Metabolites identified in rat serum after curcumin dosing, positive-ion LC-MS

Rats were given curcumin, and their serum was collected to make curcumin-containing serum for experiments on HepG2 liver cancer cells. Curcumin, the main polyphenol of turmeric, is poorly absorbed and is quickly converted to reduced and conjugated forms. Serum extracts were analysed by reverse-phase liquid chromatography and high-resolution mass spectrometry in positive-ion mode.

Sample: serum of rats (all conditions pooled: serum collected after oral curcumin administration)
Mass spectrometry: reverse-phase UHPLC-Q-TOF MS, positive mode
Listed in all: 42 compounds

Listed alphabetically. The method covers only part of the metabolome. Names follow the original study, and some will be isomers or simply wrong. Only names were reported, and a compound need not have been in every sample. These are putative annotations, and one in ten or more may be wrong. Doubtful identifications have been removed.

1-Methylnicotinamide
4-Guanidinobutanoic acid
5-Hydroxyindoleacetic acid
ADMA
Arginine
Betaine
CAR 16:0
CAR 18:0
CAR 18:1
CAR 18:2
CAR 2:0
CAR 3:0
Carnitine
Cholic acid
Choline
Citric acid
Creatine
Creatinine
Cytidine
Glutamine
Isoleucine
Kynurenine
Leu-Leu
LPC 15:0
LPC 18:2
LPC 18:3
Lysine
Methionine
Methylhistidine
N6,N6,N6-Trimethyllysine
Nicotinamide
Pantothenic acid
Phenylalanine
Pro-Ile
Proline
Sphinganine
Sphingosine
Stachydrine
Taurine
Tryptophan
Tyrosine
Uric acid

Positive mode picks up nitrogen-containing compounds such as carnitine and acylcarnitines from acetyl to long chains, choline, betaine, creatine and creatinine, and methylated amino acids such as ADMA and trimethyllysine. Stachydrine is a plant-derived betaine that most likely comes from the diet.